## Targeted metabolites in particulate matter (>0.7 µm) from the upper 150 m of the western Atlantic Ocean

Seawater from the sunlit upper ocean was collected at stations along a latitudinal transect of the western Atlantic on two 2013 cruises. The water was passed through glass-fibre GF/F filters, which retain particles larger than about 0.7 µm, mostly phytoplankton, larger bacteria and detritus. The filters were extracted and a fixed panel of vitamins, amino acids, nucleobases, osmolytes and pathway intermediates was quantified against authentic standards, with concentrations expressed per volume of seawater filtered.

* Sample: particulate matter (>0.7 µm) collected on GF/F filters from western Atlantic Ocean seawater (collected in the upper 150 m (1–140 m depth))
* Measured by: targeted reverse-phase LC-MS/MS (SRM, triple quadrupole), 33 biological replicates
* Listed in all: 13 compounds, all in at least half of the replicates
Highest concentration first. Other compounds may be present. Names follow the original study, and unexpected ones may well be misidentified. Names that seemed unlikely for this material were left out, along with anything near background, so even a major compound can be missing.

1. Glutamic acid — detected in 20 of 33
2. Dimethylsulfoniopropionate — detected in 32 of 33
3. Guanine
4. Betaine — detected in 30 of 33
5. Phenylalanine
6. Proline — detected in 19 of 33
7. AMP — detected in 24 of 33
8. Adenosine — detected in 28 of 33
9. Leucine — detected in 18 of 33
10. Tryptophan — detected in 30 of 33
11. Xanthine — detected in 19 of 33
12. Inosine — detected in 25 of 33
13. 5'-Methylthioadenosine — detected in 20 of 33

Glutamic acid, the osmolyte dimethylsulfoniopropionate (DMSP), guanine and the osmolyte glycine betaine lead the list. DMSP and glycine betaine are compatible solutes made in large amounts by many marine phytoplankton. The method cannot separate leucine from isoleucine.